Title: Serum metabolite levels across saline, LPS and LPS plus Artemisia argyi extract groups in mice, negative-mode LC-MS

Male C57BL/6 mice drank plain water or water containing a low, mid or high dose of aqueous Artemisia argyi extract for 28 days. All except the saline controls then received intratracheal lipopolysaccharide (LPS), a bacterial cell-wall component that triggers acute lung inflammation. Serum was taken 8 hours later. Annotations are putative, from untargeted database matching.

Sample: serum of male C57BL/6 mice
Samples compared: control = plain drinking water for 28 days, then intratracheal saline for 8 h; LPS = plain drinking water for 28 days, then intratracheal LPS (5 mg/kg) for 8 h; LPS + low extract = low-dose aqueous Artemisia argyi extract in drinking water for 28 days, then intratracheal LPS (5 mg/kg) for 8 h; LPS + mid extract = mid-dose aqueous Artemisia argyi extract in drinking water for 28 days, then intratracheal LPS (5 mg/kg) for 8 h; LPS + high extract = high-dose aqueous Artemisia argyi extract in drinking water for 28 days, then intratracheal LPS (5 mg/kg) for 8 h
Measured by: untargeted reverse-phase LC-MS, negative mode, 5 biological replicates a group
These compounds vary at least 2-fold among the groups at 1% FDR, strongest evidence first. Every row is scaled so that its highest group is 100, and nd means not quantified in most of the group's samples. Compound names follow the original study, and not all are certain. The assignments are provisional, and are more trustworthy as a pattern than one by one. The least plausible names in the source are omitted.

Daidzein 7-O-glucuronide: control = 100, LPS = 5, LPS + low extract = 4, LPS + mid extract = 29, LPS + high extract = 5; Hippuric acid: control = 100, LPS = 8, LPS + low extract = 6, LPS + mid extract = 81, LPS + high extract = 6; 3-Hydroxybutyric acid: control = 6, LPS = 67, LPS + low extract = 44, LPS + mid extract = 27, LPS + high extract = 100; Acetylglycine: control = 10, LPS = 85, LPS + low extract = 40, LPS + mid extract = 46, LPS + high extract = 100; 2-Hydroxybutyric acid: control = 10, LPS = 67, LPS + low extract = 42, LPS + mid extract = 25, LPS + high extract = 100; Phenyllactic acid: control = 100, LPS = 27, LPS + low extract = 23, LPS + mid extract = 37, LPS + high extract = 35; Hexanoylglycine: control = 17, LPS = 73, LPS + low extract = 37, LPS + mid extract = 52, LPS + high extract = 100; Cer 34:1;O2: control = 22, LPS = 100, LPS + low extract = 20, LPS + mid extract = 41, LPS + high extract = 43; Isobutyrylglycine: control = 25, LPS = 91, LPS + low extract = 27, LPS + mid extract = 25, LPS + high extract = 100; LPS 20:4: control = 29, LPS = 60, LPS + low extract = 63, LPS + mid extract = 100, LPS + high extract = 93; FA 22:4: control = 22, LPS = 100, LPS + low extract = 44, LPS + mid extract = 41, LPS + high extract = 67; 3-Hydroxy-3-methylglutaric acid: control = 28, LPS = 100, LPS + low extract = 45, LPS + mid extract = 58, LPS + high extract = 85; PE 36:2: control = 26, LPS = 100, LPS + low extract = 51, LPS + mid extract = 49, LPS + high extract = 83; Indoxyl sulfate: control = 100, LPS = 30, LPS + low extract = 36, LPS + mid extract = 51, LPS + high extract = 35; Azelaic acid: control = 100, LPS = 41, LPS + low extract = 39, LPS + mid extract = 86, LPS + high extract = 57; Thymidine: control = 37, LPS = 100, LPS + low extract = 47, LPS + mid extract = 63, LPS + high extract = 43; LPG 16:0: control = 37, LPS = 78, LPS + low extract = 54, LPS + mid extract = 70, LPS + high extract = 100; Hexadecanedioic acid: control = 34, LPS = 59, LPS + low extract = 55, LPS + mid extract = 34, LPS + high extract = 100; 9-HODE: control = 39, LPS = 80, LPS + low extract = 63, LPS + mid extract = 53, LPS + high extract = 100.
LPE 22:6: control = 38, LPS = 100, LPS + low extract = 51, LPS + mid extract = 89, LPS + high extract = 71; Dodecanedioic acid: control = 96, LPS = 41, LPS + low extract = 64, LPS + mid extract = 91, LPS + high extract = 100.

The ketone body 3-hydroxybutyric acid, along with 2-hydroxybutyric acid and several acylglycines, is lowest in saline controls and highest in the high-extract group, so the extract did not return them to control levels. Gut-microbial and diet-derived compounds such as daidzein 7-O-glucuronide, hippuric acid, indoxyl sulfate and phenyllactic acid peak in controls. Hippuric acid stays relatively high in the mid-dose group.